Fecal metabolite levels across control, lung-irradiated, antibiotic-treated and microbiota-transplanted mice (positive-mode LC-MS)

The study compares feces from four groups of mice. Controls received saline gavage without irradiation. The other three groups received total lung irradiation followed by saline gavage, by the non-absorbable antibiotics neomycin and polymyxin B in drinking water, or by fecal microbiota transplantation after antibiotic pretreatment. Fecal microbiota transplantation replaces the gut bacterial community with one from donor stool. Feces were profiled by untargeted LC-MS in positive ion mode.

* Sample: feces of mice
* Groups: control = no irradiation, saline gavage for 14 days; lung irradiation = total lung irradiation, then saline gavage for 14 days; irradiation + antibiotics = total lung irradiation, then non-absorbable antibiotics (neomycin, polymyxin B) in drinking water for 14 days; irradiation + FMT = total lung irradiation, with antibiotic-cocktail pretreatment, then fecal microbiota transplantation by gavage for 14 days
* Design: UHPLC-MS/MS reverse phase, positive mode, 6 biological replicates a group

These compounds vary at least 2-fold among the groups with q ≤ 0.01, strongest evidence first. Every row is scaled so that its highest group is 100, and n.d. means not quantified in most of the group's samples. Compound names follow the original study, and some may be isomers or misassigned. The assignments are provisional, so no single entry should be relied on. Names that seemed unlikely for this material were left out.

name,control,lung irradiation,irradiation + antibiotics,irradiation + FMT
Creatine,<1,1,100,1
Taurocholic acid,5,5,100,6
Histamine,2,100,60,11
Sphinganine,7,15,74,100
Phytosphingosine,100,76,11,29
Sphingosine,12,22,100,70
Stearoyl ethanolamide,10,20,88,100
Equol,96,66,6,100
N-Acetylputrescine,11,30,100,49
Cadaverine,17,17,12,100
Thiamine,100,36,16,69
CAR 16:0,20,66,100,89
gamma-Tocopherol,22,40,100,80
4-Guanidinobutanoic acid,20,17,100,22
CAR 3:0,100,73,30,100
Oleoyl ethanolamide,31,54,100,82
Raffinose,100,64,36,59
Glutamine,100,70,40,82
Phylloquinone,37,35,86,100
Serotonin,91,100,48,97

Taurocholic acid, a conjugated primary bile acid that gut bacteria normally deconjugate, is highest in the antibiotic group, and so is creatine. Equol, which depends on bacterial conversion of soy isoflavones, is lowest there. The microbiota-transplanted group was also pretreated with a broad antibiotic cocktail, so it differs from the irradiated group in more than the transplant alone.